Title: Metabolites detected by GC-MS in Marine broth supernatants of Marinobacter adhaerens HP15 cultures

Marinobacter adhaerens is a heterotrophic marine bacterium. Here it was grown in Marine broth, a seawater-based medium containing peptone and yeast extract. Cell-free supernatants were collected over the first 22 hours of growth, alongside medium never inoculated with bacteria. The samples were analysed without salt removal, using a gas chromatography–mass spectrometry method built to tolerate seawater salt, with methoxyamine and trimethylsilyl derivatization.

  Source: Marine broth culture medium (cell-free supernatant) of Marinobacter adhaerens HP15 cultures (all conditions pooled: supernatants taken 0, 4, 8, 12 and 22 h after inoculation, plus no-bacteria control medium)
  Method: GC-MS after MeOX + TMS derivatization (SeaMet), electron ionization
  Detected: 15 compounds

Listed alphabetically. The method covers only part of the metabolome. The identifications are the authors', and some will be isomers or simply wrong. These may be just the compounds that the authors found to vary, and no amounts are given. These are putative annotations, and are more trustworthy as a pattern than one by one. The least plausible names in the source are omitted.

  Ala-Gly
  Alanine
  Asparagine
  Butyric acid
  Glyceric acid
  Isoleucine
  Lactic acid
  Leu-Gly
  Leucine
  Methionine
  Ornithine
  Phenylalanine
  Proline
  Trehalose
  Valine

Most of the names are free amino acids and the dipeptides Ala-Gly and Leu-Gly, which fits a medium made from peptone and yeast extract. The list pools all time points with the uninoculated control, so it mixes original medium components with anything the bacteria consumed or released. It does not show which compounds changed during growth.